== Polar root exudate metabolites of field-grown perennial ryegrass (Lolium perenne) ==

Perennial ryegrass, a widespread pasture grass, was grown for about three months in grassland plots across three German regions. The roots of whole excavated plants were washed and immersed in water for two hours so that they released soluble compounds. The samples were analysed by untargeted gas chromatography–mass spectrometry after silylation.

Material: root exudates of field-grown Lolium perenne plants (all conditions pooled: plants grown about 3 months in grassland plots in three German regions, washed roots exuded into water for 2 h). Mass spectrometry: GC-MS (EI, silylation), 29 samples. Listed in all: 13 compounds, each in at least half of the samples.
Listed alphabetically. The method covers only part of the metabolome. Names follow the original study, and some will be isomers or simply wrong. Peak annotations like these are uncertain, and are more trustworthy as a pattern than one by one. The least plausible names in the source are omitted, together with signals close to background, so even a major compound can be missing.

name	found_in
Adenine	20/29
Adenosine	17/29
beta-Alanine	22/29
Digalactosylglycerol	22/29
GABA	29/29
Gluconic acid	28/29
Ornithine or Citrulline	15/29
Pinitol	27/29
Rhamnose	21/29
scyllo-Inositol	20/29
Shikimic acid	28/29
Tyrosine	21/29
Xylitol	16/29

This grass's exudate contains mainly primary metabolites, among them amino acids and related compounds (tyrosine, GABA, beta-alanine, and ornithine or citrulline), cyclitols, xylitol, rhamnose and the purines adenine and adenosine.